Lipid composition of greater omental adipose tissue from wild-type Wuzhishan pigs

Greater omental fat, a visceral depot hanging from the stomach, was taken from adult female wild-type Wuzhishan minipigs after a 24-hour fast. These animals were the controls in a study of pigs lacking both apolipoprotein E and the LDL receptor, two proteins central to lipoprotein clearance and cholesterol handling. Lipids were extracted with methyl tert-butyl ether and profiled by C30 reversed-phase LC-MS in positive ion mode.

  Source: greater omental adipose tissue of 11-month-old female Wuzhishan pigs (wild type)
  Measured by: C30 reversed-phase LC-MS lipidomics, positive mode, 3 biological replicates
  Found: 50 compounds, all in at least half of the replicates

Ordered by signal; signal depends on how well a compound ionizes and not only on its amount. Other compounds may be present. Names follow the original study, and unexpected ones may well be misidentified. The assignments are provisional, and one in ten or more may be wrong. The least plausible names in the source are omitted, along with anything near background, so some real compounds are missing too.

name	detected_in
TG 16:1_18:1_18:1	3/3
TG 16:0_18:1_18:1	3/3
TG 18:2_18:2_18:2	3/3
TG 18:1_18:2_18:2	3/3
TG 18:0_18:2_18:2	3/3
TG 16:1_16:1_18:1	3/3
TG 16:1_16:1_18:0	3/3
TG 18:2_18:2_18:3	3/3
TG 16:0_16:1_16:1	3/3
PC 18:0_18:2	3/3
TG 16:0_16:0_18:1	3/3
TG 17:0_18:1_18:1	3/3
TG 18:2_18:2_20:1	3/3
TG 17:1_18:1_18:1	3/3
TG 17:1_18:1_18:2	3/3
DG 18:1_18:2	3/3
DG 16:0_18:0	3/3
DG 18:2_18:2	3/3
DG 16:0_16:0	3/3
PE P-18:0_20:4	3/3
SM 18:1;O2/18:0	3/3
DG 18:0_18:0	3/3
SM 18:1;O2/20:0	3/3
PI 18:0_20:4	3/3
GlcCer 18:1;O2/22:0	3/3
Cer 18:1;O2/16:0	3/3
Cer 18:1;O2/22:0	3/3
Sphinganine	3/3
TG 16:0_16:0_17:0	3/3
Cer 18:1;O2/18:0	3/3
Cer 18:1;O2/23:0	3/3
PE P-18:0/22:4	3/3
PS 18:0_20:4	3/3
LPG 16:0	3/3
Palmitoylethanolamide	3/3
PC 14:0_18:2	3/3
LPC 18:1	3/3
LPC 20:4	3/3
LPE 20:4	3/3
CE 18:1	2/3
CAR 14:0	3/3
LPC 18:3	3/3
LPG 18:0	3/3
CAR 2:0	3/3
CAR 16:1	3/3
LPC 16:1	3/3
LPC P-18:1	3/3
CAR 14:1	3/3
LPC 20:5	3/3
2-Methylbutyrylcarnitine	3/3

Triacylglycerols built from palmitic, palmitoleic, oleic and linoleic acids fill the top of the list, as expected for stored fat, with small amounts of odd-chain (17:0, 17:1) species. PC 18:0_18:2 is the most intense membrane lipid. Signal intensities are not comparable between lipid classes because ionization efficiency differs by class.